# Serum metabolites in Wistar rats after five weeks of drinking-water ethanol and 24 h withdrawal (negative-mode LC-MS)

Wistar rats drank water containing 6% ethanol for five weeks, after which the ethanol was removed for 24 hours to provoke withdrawal; control rats drank plain water throughout. Serum drawn from the heart was extracted with cold methanol and profiled by untargeted reverse-phase liquid chromatography–mass spectrometry in negative ion mode. The model is used to study how chronic alcohol intake and withdrawal relate to gut microbiota, gut permeability and circulating metabolites.

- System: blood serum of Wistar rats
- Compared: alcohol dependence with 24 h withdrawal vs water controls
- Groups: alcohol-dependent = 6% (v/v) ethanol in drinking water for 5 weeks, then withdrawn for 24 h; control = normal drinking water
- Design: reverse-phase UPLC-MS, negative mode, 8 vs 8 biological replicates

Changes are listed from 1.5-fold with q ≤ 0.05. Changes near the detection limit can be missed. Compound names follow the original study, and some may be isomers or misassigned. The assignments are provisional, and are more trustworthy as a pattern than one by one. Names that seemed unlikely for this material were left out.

Of 25 compounds compared, 1 was higher and none lower in “alcohol-dependent” than in “control”.

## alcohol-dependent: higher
Glutaric acid: 1.7×.

Glutaric acid, a five-carbon dicarboxylic acid that arises as an intermediate in lysine and tryptophan breakdown, was higher in the ethanol-withdrawn rats. Its rise was seen in every alcohol-exposed animal, whereas control values scattered around their mean.